# Cortolone glucuronide

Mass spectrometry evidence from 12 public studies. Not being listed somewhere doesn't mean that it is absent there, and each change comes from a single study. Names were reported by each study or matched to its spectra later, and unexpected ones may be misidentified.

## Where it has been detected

• blood plasma (Homo sapiens) | 8 studies
• blood serum (Homo sapiens) | 4 studies
• urine (Homo sapiens) | 2 studies